# PI 36:5

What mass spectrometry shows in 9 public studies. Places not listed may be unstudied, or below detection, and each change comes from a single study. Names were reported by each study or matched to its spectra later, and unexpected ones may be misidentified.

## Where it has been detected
intestinal contents (Larimichthys crocea) — 2 studies
esophageal squamous cell carcinoma cells (Homo sapiens) — 1 study
root (Medicago sativa) — 1 study
blood serum (Mus musculus) — 1 study
cerebral cortex (Mus musculus) — 1 study
ovary (Mytilus edulis) — 1 study
testis (Mytilus edulis) — 1 study
leaf (Solanum lycopersicum) — 1 study

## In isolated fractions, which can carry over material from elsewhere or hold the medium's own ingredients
liver, microsomes (Gadus morhua) — 1 study

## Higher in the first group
October (5 °C soil, cold acclimation) vs September (20 °C soil), cv. Zhaodong — roots of field-grown Medicago sativa (alfalfa) on saline-alkali soil — 3.7x (n=4)

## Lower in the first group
cv. Zhaodong vs cv. Blue Moon, September (20 °C soil) — roots of field-grown Medicago sativa (alfalfa) on saline-alkali soil — 3.2x (n=4)